Met-Phe

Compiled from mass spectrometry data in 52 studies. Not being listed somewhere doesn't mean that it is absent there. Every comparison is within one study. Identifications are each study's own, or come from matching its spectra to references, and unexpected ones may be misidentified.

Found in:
- feces (Mus musculus) [9 studies]
- feces (Homo sapiens) [7 studies]
- cecal contents (Mus musculus) [2 studies]
- intestinal contents (Acrossocheilus fasciatus) [1 study]
- salivary gland (Aedes aegypti) [1 study]
- cultured cells (Alexandrium pacificum) [1 study]
- whole body (Anopheles coluzzii with Plasmodium falciparum) [1 study]
- fruiting body (Auricularia heimuer) [1 study]
- leaf (Avena sativa) [1 study]
- cultured cells (Bacillus siamensis) [1 study]
- midgut (Bombyx mori) [1 study]
- skeletal muscle (Capra hircus) [1 study]
- seed (Chenopodium album) [1 study]
- seed (Chenopodium quinoa) [1 study]
- CHO cells (Cricetulus griseus) [1 study]
- root (Cucurbita pepo) [1 study]
- cecal contents (Gallus gallus) [1 study]
- colon (Homo sapiens) [1 study]
- left atrial appendage (Homo sapiens) [1 study]
- blood plasma (Homo sapiens) [1 study]
- intestinal contents (Micropterus salmoides) [1 study]
- hematopoietic stem cells (Mus musculus) [1 study]
- heart left ventricle (Mus musculus) [1 study]
- liver (Mus musculus) [1 study]
- hepatocellular carcinoma (Mus musculus) [1 study]
- tumor-associated macrophages (Mus musculus) [1 study]
- feces (Mus musculus with Saccharomyces boulardii) [1 study]
- intestinal contents (Mus musculus) [1 study]
- colonic contents (Mus musculus) [1 study]
- stomach (Mus musculus) [1 study]
- longissimus dorsi muscle (Oryctolagus cuniculus) [1 study]
- rumen fluid (Ovis aries) [1 study]
- longissimus dorsi muscle (Ovis aries) [1 study]
- colonic contents (Ovis aries) [1 study]
- gill (Penaeus vannamei) [1 study]
- cultured cells (Salmonella enterica) [1 study]
- intestinal contents (Siniperca chuatsi) [1 study]
- fruit (Solanum lycopersicum) [1 study]

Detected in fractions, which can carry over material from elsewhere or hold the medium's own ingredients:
- cell suspension culture, soluble fraction (Arabidopsis thaliana) [1 study]
- cultured cells, culture medium (Enterococcus faecium) [1 study]
- cultured cells, culture medium (Rhizopus microsporus) [1 study]

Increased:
- post-cholecystectomy diarrhea vs healthy — human stool — 1.6x (n=17)

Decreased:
- cefaclor exposure vs no antibiotic — feces of male C57BL/6J mice — 2.1x (n=10)